# Liver lipid changes in male ICR mice on a high-fat diet compared with a control diet

Male ICR mice were fed a high-fat diet or a control diet for 8 weeks, with daily saline gavage in both groups, to model hyperlipidemia and fatty liver. Liver lipids were measured by reverse-phase LC-MS/MS in positive ion mode.

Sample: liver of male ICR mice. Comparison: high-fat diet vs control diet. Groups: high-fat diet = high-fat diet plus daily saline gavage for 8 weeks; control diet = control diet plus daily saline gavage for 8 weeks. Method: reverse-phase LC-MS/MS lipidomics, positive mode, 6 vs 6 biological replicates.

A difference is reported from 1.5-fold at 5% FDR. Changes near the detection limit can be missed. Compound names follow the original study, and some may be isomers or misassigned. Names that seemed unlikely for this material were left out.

Of 128 compounds tested, 19 were higher and 10 lower in “high-fat diet” than in “control diet”.

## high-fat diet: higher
CE 16:1: 8x, q=0.004; CE 18:1: 4x, q=0.004; CE 18:2: 4x, q=0.004; TG 16:0_18:1_20:3: 3.6x, q=0.004; BMP 18:1_18:1: 2.7x, q=0.04; Cer 18:1;O2/23:0: 2.6x, q=0.004; PI 18:1_20:4: 2.5x, q=0.006; LPC 15:0: 2.4x, q=0.04; Cer 18:1;O2/18:0: 2.3x, q=0.04; PC 16:0_20:5: 2.1x, q=0.03; BMP 18:1_18:2: 2.1x, q=0.02; LPC 18:3: 1.8x, q=0.04; TG 18:1_18:1_20:1: 1.8x, q=0.04; LPC 17:0: 1.7x, q=0.04.
Cer 18:0;O2/18:0: 1.6x, q=0.04; LPC O-18:0: 1.6x, q=0.03; Cer 18:0;O2/23:0: 1.6x, q=0.04; PE P-18:0_20:4: 1.5x, q=0.02; Cer 18:1;O2/20:0: 1.5x, q=0.02.

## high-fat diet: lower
TG 18:0_18:0_22:6: 4.1x, q=0.05; DG 18:2_22:6: 3.9x, q=0.03; TG 18:0_20:4_22:6: 3.8x, q=0.007; TG 16:0_22:6_22:6: 2.3x, q=0.02; TG 16:0_18:0_22:6: 2.3x, q=0.04; TG 18:2_22:6_22:6: 2.2x, q=0.03; TG 18:2_20:4_22:5: 2.2x, q=0.02; DG 18:2_20:4: 2.1x, q=0.05; TG 16:0_16:0_22:6: 2.1x, q=0.03; TG 16:0_18:3_22:6: 1.9x, q=0.04.

Cholesteryl esters rise the most, between 4- and 8-fold, which fits cholesterol being stored in the fatty liver. Several ceramides and bis(monoacylglycero)phosphates also increase. The lipids that fall are mostly triglycerides and diglycerides that carry 22:6 or other long polyunsaturated chains.